Title: Threose

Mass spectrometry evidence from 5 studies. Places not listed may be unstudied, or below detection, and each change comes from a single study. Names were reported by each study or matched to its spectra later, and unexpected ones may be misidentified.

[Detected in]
* leaf (Arabidopsis thaliana) — 1 study
* shoot (Arabidopsis thaliana) — 1 study
* urine (Mus musculus) — 1 study
* leaf (Nicotiana tabacum) — 1 study
* grassland soil (microbial community) — 1 study